## 2,3-Dihydroxy-5-methylthio-4-pentenoic acid

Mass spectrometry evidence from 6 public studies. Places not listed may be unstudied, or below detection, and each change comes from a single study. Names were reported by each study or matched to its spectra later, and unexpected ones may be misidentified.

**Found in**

Ramos cells (Homo sapiens)  1 study
blood plasma (Homo sapiens)  1 study
lens (Mus musculus)  1 study
lens fiber cells (Mus musculus)  1 study
blood serum (Mus musculus)  1 study
blood serum (Rattus norvegicus)  1 study